# CL 66:2

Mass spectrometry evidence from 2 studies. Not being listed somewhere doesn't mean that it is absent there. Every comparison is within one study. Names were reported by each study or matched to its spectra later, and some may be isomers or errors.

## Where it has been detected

- skin fibroblasts (Homo sapiens)	1 study
- RAW264.7 cells (Mus musculus)	1 study
- cultured cells (Mycolicibacterium smegmatis)	1 study